# Small molecules in the intestinal contents of farmed mandarin fish (Siniperca chuatsi), negative-ion mode

Intestinal contents were collected from farmed mandarin fish, a freshwater carnivorous perch-like fish, raised on different diets at more than one farm location. The samples were profiled by untargeted reverse-phase liquid chromatography–mass spectrometry in negative-ion mode. Gut contents mix partly digested feed, host secretions such as bile and mucus, and products of the gut microbiota. This page pools all fish regardless of diet or location.

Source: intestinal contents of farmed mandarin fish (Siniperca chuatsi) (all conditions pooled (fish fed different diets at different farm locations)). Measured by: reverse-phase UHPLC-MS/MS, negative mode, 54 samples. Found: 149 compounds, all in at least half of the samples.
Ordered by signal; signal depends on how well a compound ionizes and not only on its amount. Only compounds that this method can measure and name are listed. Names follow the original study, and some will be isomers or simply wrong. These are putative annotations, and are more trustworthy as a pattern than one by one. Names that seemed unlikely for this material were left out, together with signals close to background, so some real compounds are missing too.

Citric acid; Docosahexaenoic acid: seen in 53 of 54; Phenylalanine; Tryptophan; Inosine; Guanosine; Xanthine; Deoxyinosine; Thymidine; Hyp-Pro; Ile-Asp; N-Acetylneuraminic acid.
Gly-Ile; Leu-Glu; Ile-Glu; Deoxyguanosine; LPC 22:6: seen in 50 of 54; FA 22:5: seen in 44 of 54; LPE 18:0: seen in 42 of 54; EPA: seen in 53 of 54; N2-Acetylornithine; Ile-Pro; Glu-Val; N-Acetylglutamine.
Leu-Leu: seen in 53 of 54; Taurine: seen in 53 of 54; gamma-Glu-Leu; Glucose; Pantothenic acid; Ile-Gly; Aspartic acid; Gly-Glu; 3-Methyl-2-oxovaleric acid; Arachidonic acid: seen in 46 of 54; Succinic acid; Glutamine.
Ile-Val; Uric acid; Tyr-Glu; Leu-Ser; Leu-Asp; Hypoxanthine; LPC 20:5: seen in 45 of 54; Deoxyuridine; Asp-Phe; N-Acetylalanine; Thr-Asp: seen in 52 of 54; Serine.
Glycerophosphoinositol: seen in 52 of 54; Val-Glu; Glu-Ala: seen in 53 of 54; Phe-Glu; Citrulline: seen in 51 of 54; Asparagine: seen in 52 of 54; Azelaic acid; Leu-Gln; Ile-Ser; Thr-Ile; LPE 22:6: seen in 47 of 54; Ile-Ile: seen in 53 of 54.
Glu-Phe; Gly-Phe; Met-Gly; Inositol; LPC 20:4: seen in 43 of 54; Pro-Ser; Leu-Ile; Hexuronic acid; Glyceric acid; Glu-Asn: seen in 53 of 54; LPC 22:5: seen in 41 of 54; N-Acetylleucine.
Leu-Val: seen in 52 of 54; N-Acetylglutamic acid; Ala-Ile; gamma-Glu-Tyr; Ketoleucine; N-Acetylaspartic acid; Xanthosine; 1-Methylguanosine; Gly-Gln; Gly-Thr: seen in 52 of 54; Asp-Glu: seen in 51 of 54; Val-Phe: seen in 53 of 54.
LPC 20:3: seen in 42 of 54; N-Acetyltyrosine; Phenyllactic acid; Pro-Thr; Gly-Tyr; Asp-Tyr; N-Acetylvaline; LPE 18:2: seen in 44 of 54; Glu-Met; Threonic acid; Ile-Phe: seen in 53 of 54; Met-Asp.
Suberic acid; Phe-Ser: seen in 53 of 54; Acetylglycine; Thr-Leu; Met-Glu; Asp-Gly: seen in 51 of 54; Thr-Ala: seen in 50 of 54; Gly-Ser; 4-Hydroxyproline; Pyruvic acid; Asn-Met; Val-Tyr: seen in 53 of 54.
Thr-Phe; 2-Hydroxyisocaproic acid; 4-Hydroxyphenyllactic acid; Sorbitol; Ile-His: seen in 53 of 54; Thr-Tyr; Lys-Gly: seen in 43 of 54; Leu-Tyr: seen in 53 of 54; Guanine: seen in 50 of 54; 4-Pyridoxic acid; Gln-Ala: seen in 48 of 54; Glu-Lys: seen in 50 of 54.
Gly-Lys; 3-Hydroxydodecanoic acid: seen in 42 of 54; 2-Aminoadipic acid: seen in 51 of 54; Ile-Met: seen in 53 of 54; Indolelactic acid: seen in 53 of 54; 2-Hydroxy-3-methylpentanoic acid; Asp-Val: seen in 52 of 54; Ethylmalonic acid; 2-Hydroxyglutaric acid: seen in 53 of 54; Phe-Gln; Tyr-Ala: seen in 52 of 54; 4-Acetamidobutanoic acid.
4-Hydroxyphenylacetic acid; Gly-His: seen in 53 of 54; p-Cresol sulfate: seen in 53 of 54; 2-Hydroxy-3-methylbutyric acid; Glutaric acid; Ser-Lys: seen in 52 of 54; Ile-Thr: seen in 49 of 54; Malonic acid: seen in 51 of 54; 2-Oxoglutaric acid: seen in 53 of 54; Ala-Lys: seen in 47 of 54; Val-Ile: seen in 50 of 54; Anserine: seen in 27 of 54.
Asn-Lys: seen in 47 of 54; Xanthurenic acid: seen in 47 of 54; 4-Hydroxyphenylpyruvic acid: seen in 36 of 54; Ile-Lys: seen in 30 of 54; Methionine sulfoxide: seen in 45 of 54.

Many short dipeptides rank high, as expected in material where dietary protein is being broken down. Purine nucleosides and their breakdown products (inosine, guanosine, xanthine, hypoxanthine, uric acid) and the long-chain omega-3 fatty acids docosahexaenoic and eicosapentaenoic acid are also prominent. Because diets and sites are pooled, the ranking mixes fish whose gut contents may differ considerably.